## N-Acetylglucosamine 6-phosphate

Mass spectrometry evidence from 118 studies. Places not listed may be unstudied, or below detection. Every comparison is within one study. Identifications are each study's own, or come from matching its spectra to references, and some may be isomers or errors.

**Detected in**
• liver (Mus musculus): 13 studies
• blood serum (Mus musculus): 4 studies
• MDA-MB-231 cells (Homo sapiens): 3 studies
• bone marrow-derived dendritic cells (Mus musculus): 3 studies
• HEK293 cells (Homo sapiens): 2 studies
• A549 cells (Homo sapiens): 2 studies
• breast milk (Homo sapiens): 2 studies
• cultured cells (Microcystis aeruginosa): 2 studies
• feces (Mus musculus): 2 studies
• gastrocnemius muscle (Mus musculus): 2 studies
• liver tumor (Mus musculus): 2 studies
• brain (Mus musculus): 2 studies
• liver (Rattus norvegicus): 2 studies
• cultured cells (Saccharomyces cerevisiae): 2 studies
• salivary gland (Aedes aegypti): 1 study
• brain (Apis mellifera): 1 study
• abdomen (Apis mellifera): 1 study
• cultured cells (Auxenochlorella pyrenoidosa): 1 study
• Malpighian tubules (Bombyx mori): 1 study
• whole larva (Bombyx mori): 1 study
• liver (Bos grunniens): 1 study
• milk (Bos taurus): 1 study
• cultured cells (Candida glabrata): 1 study
• skeletal muscle (Capra hircus): 1 study
• cultured cells (Chlorella): 1 study
• larva (Danio rerio): 1 study
• mycelium (Diaporthe nobilis with Bacillus velezensis): 1 study
• whole body (Drosophila melanogaster): 1 study
• head (Drosophila melanogaster): 1 study
• liver (Eleutheronema tetradactylum): 1 study
• cultured cells (Enterococcus faecalis): 1 study
• epidermis (Epinephelus fuscoguttatus x Epinephelus lanceolatus): 1 study
• cultured cells (Euglena gracilis): 1 study
• root (Fragaria x ananassa): 1 study
• mycelium (Fusarium oxysporum): 1 study
• root (Glycine max): 1 study
• seed (Glycine max): 1 study
• stem (Glycine max): 1 study
• colorectal tumor (Homo sapiens): 1 study
• NCI-H2452 cells (Homo sapiens): 1 study
• Huh7 cells (Homo sapiens): 1 study
• H1792 cells (Homo sapiens): 1 study
• engineered heart tissue (Homo sapiens): 1 study
• AGS cells (Homo sapiens): 1 study
• left atrial appendage (Homo sapiens): 1 study
• skin fibroblasts (Homo sapiens): 1 study
• A549 cells (Homo sapiens with Alphainfluenzavirus influenzae): 1 study
• iPSC-derived neurons (Homo sapiens): 1 study
• H1975 cells (Homo sapiens): 1 study
• Ramos cells (Homo sapiens): 1 study
• PC-3M cells (Homo sapiens): 1 study
• ciPTEC cells (Homo sapiens): 1 study
• patient-derived xenograft tumor (Homo sapiens with Mus musculus): 1 study
• breast tumor (Homo sapiens): 1 study
• MCF-7 cells (Homo sapiens): 1 study
• ciPTEC-14.4 cells (Homo sapiens): 1 study
• small cell lung cancer cells (Homo sapiens): 1 study
• Lu-139 xenograft tumor (Homo sapiens with Mus musculus): 1 study
• glioblastoma xenograft (Homo sapiens with Mus musculus): 1 study
• THP-1 cells (Homo sapiens): 1 study
• pancreas (Homo sapiens): 1 study
• Panc 10.05 cells (Homo sapiens): 1 study
• ISE6 cells (Ixodes scapularis): 1 study
• ISE6 cells (Ixodes scapularis with Anaplasma phagocytophilum): 1 study
• ISE6 cells (Ixodes scapularis with Borrelia burgdorferi): 1 study
• ISE6 cells (Ixodes scapularis with Rickettsia buchneri): 1 study
• cultured cells (Komagataella phaffii): 1 study
• anterior insular cortex (Macaca fascicularis): 1 study
• parietal cortex (Macaca fascicularis): 1 study
• primary visual cortex (Macaca fascicularis): 1 study
• lung (Mus musculus): 1 study
• sperm (Mus musculus): 1 study
• oral squamous cell carcinoma (Mus musculus): 1 study
• hepatocellular carcinoma (Mus musculus): 1 study
• tumor-associated macrophages (Mus musculus): 1 study
• colon (Mus musculus): 1 study
• hippocampus (Mus musculus): 1 study
• MSIE cells (Mus musculus): 1 study
• J2 macrophages (Mus musculus): 1 study
• J2 macrophages (Mus musculus with Cowpox virus): 1 study
• gut contents (Mus musculus): 1 study
• intestinal contents (Mus musculus): 1 study
• intestinal contents (Mus musculus with Escherichia coli): 1 study
• stomach (Mus musculus): 1 study
• lens fiber cells (Mus musculus): 1 study
• epididymal white adipose tissue (Mus musculus): 1 study
• skeletal muscle (Mus musculus): 1 study
• visceral white adipose tissue (Mus musculus): 1 study
• embryonic stem cells (Mus musculus): 1 study
• prostate (Mus musculus): 1 study
• placenta (Mus musculus): 1 study
• fetal serum (Mus musculus): 1 study
• cerebral cortex (Mus musculus): 1 study
• embryonic fibroblasts (Mus musculus): 1 study
• macrophages (Mus musculus): 1 study
• striatum (Mus musculus): 1 study
• heart (Mus musculus): 1 study
• longissimus dorsi muscle (Ovis aries): 1 study
• hemolymph (Plagiodera versicolora): 1 study
• fruiting body (Pleurotus geesteranus): 1 study
• cultured cells (Pseudomonas protegens): 1 study
• brain (Rattus norvegicus): 1 study
• colon (Rattus norvegicus): 1 study
• cultured cells (Staphylococcus aureus): 1 study
• jejunum (Sus scrofa): 1 study
• heart (Sus scrofa): 1 study
• cultured cells (Trichosporon asahii): 1 study
• mycelium (Verticillium dahliae): 1 study
• leaf (Vitis vinifera): 1 study
• cultured cells (Yarrowia lipolytica): 1 study
• supragingival dental plaque (microbial community with Homo sapiens): 1 study

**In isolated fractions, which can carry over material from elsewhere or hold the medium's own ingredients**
• cultured cells, culture medium (Akkermansia muciniphila): 1 study
• duodenum, mucus (Camelus bactrianus): 1 study
• jejunum, mucus (Camelus bactrianus): 1 study
• ileum, mucus (Camelus bactrianus): 1 study

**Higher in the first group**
• antimycin A plus 2-deoxy-D-glucose (24 h, normoxia) vs serum-free vehicle [human ciPTEC-14.4 conditionally immortalized proximal tubule epithelial cells]: 2× (n=3)
• 80 µmol/L gadolinium (8 days) vs normal medium [Euglena gracilis cultured cells]: 2.4× (n=3)
• ASN2 deletion vs wild type [Candida glabrata cells cultured in DMEM for 3 h]: 3.5× (n=6)
• Pkm2 knockout (4-hydroxytamoxifen-induced Cre-ER) vs wild type [immortalized mouse embryonic fibroblasts (Pkm2 floxed, Cre-ER)]: 1.5× (n=4)
• phenanthrene-9,10-dione (2 h) vs DMSO vehicle [human Hep-G2 hepatoblastoma cells]: quantified only in phenanthrenequinone (n=4)
• menadione (2 h) vs DMSO vehicle [human Hep-G2 hepatoblastoma cells]: quantified only in menadione (n=4)
• Borrelia burgdorferi infection (1 h) vs uninfected [Ixodes scapularis ISE6 embryonic cells]: 3.2× (n=4)
• high-fat diet vs standard diet, wild type [liver of adult male C57BL/6J mice]: 2.1× (n=5)
• niacin-free diet vs normal diet, both with GNE-617 [subcutaneous xenograft tumors of human Lu-139 small cell lung cancer cells in NOG mice]: 1.8× (n=4)
• GNE-617 vs untreated, both on niacin-free diet [subcutaneous xenograft tumors of human Lu-139 small cell lung cancer cells in NOG mice]: 2.2× (n=4)
• LPS-induced acute lung injury vs PBS [lung tissue of mice]: 1.9× (n=10)
• NF2 knockout vs control sgRNA [human NCI-H2452 pleural mesothelioma cells]: 2× (n=6)
• Hi-MYC vs wild type, both on high-fat diet [dorsolateral prostate lobes of 24-week-old FVB mice]: 1.8× (n=6)
• NAMPT inhibitor FK866 (48 h) vs untreated [human small cell lung cancer cell lines (87-5, NCI-H209, Lu-139, MS-1)]: 6.4× (n=4)
• high sugar diet (7 days) vs control diet, both refed with glucose [bodies (thorax and abdomen) of adult male Drosophila melanogaster (w1118CS)]: 2.1× (n=5)

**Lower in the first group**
• 1 mM L-asparagine vs unsupplemented, both ASN2 deletion [Candida glabrata cells cultured in DMEM for 3 h]: 2.4× (n=6)
• fluconazole-resistant vs fluconazole-sensitive strain, both untreated [Trichosporon asahii yeast cells cultured in YPD medium]: 1.9× (n=6)
• esca chlorotic leaves vs healthy vines [leaves of field-grown Vitis vinifera 'Malvasia Fina' vines]: 1.5× (n=6)
• high-protein low-oil substitution line vs Suinong14 [roots of Glycine max plants at 85 days]: 2.5× (n=6)

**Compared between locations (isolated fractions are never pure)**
• ileal vs duodenal Peyer's patches [Camelus bactrianus mucus]: 47× lower (n=6)